**Metabolites in cecal contents of 10-day-old chickens (negative-mode untargeted LC-MS)**

Cecal contents were collected under sterile conditions from 10-day-old yellow-feathered broiler chickens raised on commercial farms, and each sample combined the contents of three birds. The caeca are blind pouches of the chicken hindgut that hold a dense bacterial community, so their contents mix undigested feed, host secretions and products of microbial fermentation. Small molecules were extracted with cold methanol, acetonitrile and water and profiled by reverse-phase liquid chromatography–mass spectrometry in negative ion mode.

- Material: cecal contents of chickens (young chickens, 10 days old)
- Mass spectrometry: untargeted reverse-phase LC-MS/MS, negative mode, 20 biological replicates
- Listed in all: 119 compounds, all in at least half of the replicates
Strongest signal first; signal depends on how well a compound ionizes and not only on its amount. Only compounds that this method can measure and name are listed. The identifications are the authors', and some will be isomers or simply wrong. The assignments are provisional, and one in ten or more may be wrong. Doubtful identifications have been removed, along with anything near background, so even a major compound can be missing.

1. Indole-3-carboxaldehyde
2. Ketoleucine
3. Phenylalanine
4. Arachidonic acid
5. Phenyllactic acid
6. Deoxyinosine
7. 5-Aminopentanoic acid
8. LPG 16:0
9. Hypoxanthine
10. 2-Hydroxycaproic acid
11. 4-Pyridoxic acid
12. Deoxyuridine
13. N-Acetylmethionine
14. Succinic acid
15. Inosine
16. Ornithine
17. Sulfate
18. FA 20:3
19. 2-Hydroxy-3-methylbutyric acid
20. N-Acetylphenylalanine
21. Docosahexaenoic acid
22. N-Acetylasparagine
23. Inositol
24. Tryptophan
25. LPG 18:1
26. Adrenic acid
27. Phenylpyruvic acid
28. Linoleic acid
29. 3,4-Dihydroxybutyric acid
30. Thymidine
31. Uridine
32. Palmitoleic acid
33. Aspartic acid
34. Uric acid
35. Leu-Pro
36. (R)-3-Hydroxyhexadecanoic acid
37. Ethylmalonic acid
38. Glutaric acid
39. Azelaic acid
40. FA 22:5
41. 2-Oxoglutaric acid
42. Isobutyrylglycine
43. 2-Oxo-4-methylthiobutanoic acid
44. Hydrocinnamic acid
45. N-Acetylalanine
46. 4-Hydroxybenzoic acid
47. Methylsuccinic acid
48. LPE 18:1
49. Gluconic acid
50. Alanine
51. Pyruvic acid
52. 3-Hydroxybenzoic acid
53. FA 20:2
54. Docosapentaenoic acid
55. Pentadecanoic acid
56. 3-Hydroxybutyric acid
57. 4-Hydroxyphenyllactic acid
58. LPG 18:0
59. Riboflavin
60. Hexanoylglycine
61. N6-Acetyllysine
62. LPG 15:0
63. Histidine
64. 4-Hydroxyphenylacetic acid
65. Myristic acid
66. Val-Pro
67. 2-Methylbutyrylglycine
68. Methylmalonic acid
69. N-Acetylornithine
70. Arginine
71. 2-Methylcitric acid
72. Genistein
73. 2-Isopropylmalic acid
74. Muramic acid
75. LPE 18:2
76. Citric acid
77. LPE 16:1
78. Acetylglycine
79. LPG 16:1
80. Gly-Leu
81. LPG 17:0
82. Thr-Leu
83. Phenylacetylglycine
84. Glycine
85. 2-Hydroxyadipic acid
86. Valeric acid
87. Kynurenic acid
88. Orotic acid
89. Lithocholic acid
90. LPE 18:0
91. LPS 18:1
92. Adenine
93. 12,13-DiHOME
94. Leu-Phe
95. FA 20:1
96. Homovanillic acid
97. Malonic acid
98. Glycerophosphoglycerol
99. 2-Oxoadipic acid
100. Imidazolepropionic acid
101. Arabitol
102. LPI 16:0
103. Quinic acid
104. LPI 18:1
105. LPS 18:0
106. Ferulic acid
107. Dihydrocaffeic acid
108. N-Acetyltryptophan
109. Deoxycholic acid
110. LPI 18:0
111. LPE 20:4
112. 12-Ketodeoxycholic acid
113. Taurochenodeoxycholic acid
114. FA 17:1
115. GMP
116. Indoleacrylic acid
117. Anserine
118. LPI 18:2
119. 3,7-Dihydroxy-12-oxocholanoic acid

Many of the strongest signals are products of bacterial amino-acid metabolism: indole-3-carboxaldehyde from tryptophan, phenyllactic, phenylpyruvic and hydrocinnamic acids from phenylalanine, ketoleucine and 2-hydroxy-3-methylbutyric acid from branched-chain amino acids, and 5-aminopentanoic acid from lysine. Plant compounds such as genistein, ferulic acid and quinic acid most likely come from the feed. Signal intensity in untargeted negative-mode data depends on how well each compound ionizes, so ranks are only a rough guide to relative amounts between different compounds.